Lys-Met

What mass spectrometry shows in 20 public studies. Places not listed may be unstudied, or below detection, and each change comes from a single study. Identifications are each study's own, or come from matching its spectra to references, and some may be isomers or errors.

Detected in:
- liver (Eleutheronema tetradactylum)	2 studies
- salivary gland (Aedes aegypti)	1 study
- cultured cells (Alexandrium pacificum)	1 study
- fruiting body (Auricularia heimuer)	1 study
- coelomic fluid (Azumapecten farreri)	1 study
- seed (Chenopodium album)	1 study
- seed (Chenopodium quinoa)	1 study
- hindgut (Cyprinus carpio)	1 study
- hindgut (Cyprinus carpio with Aeromonas hydrophila)	1 study
- brain (Eleutheronema tetradactylum)	1 study
- intestine (Eleutheronema tetradactylum)	1 study
- cecal contents (Gallus gallus)	1 study
- jejunal contents (Gallus gallus)	1 study
- semen (Homo sapiens)	1 study
- colorectum (Homo sapiens)	1 study
- heart left ventricle (Mus musculus)	1 study
- NIH-3T3 cells (Mus musculus)	1 study
- intestine (Seriola dumerili)	1 study

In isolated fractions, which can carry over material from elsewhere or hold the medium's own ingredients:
- cultured cells, culture medium (Enterococcus faecium)	1 study
- cultured cells, culture medium (Lacticaseibacillus rhamnosus)	1 study
- cultured cells, culture medium (Streptomyces sp. HU2014)	1 study

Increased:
- myocardial ischemia-reperfusion (infarct border zone) vs sham, in left ventricular myocardium of male C57BL/6J mice: 1.6× (n=8)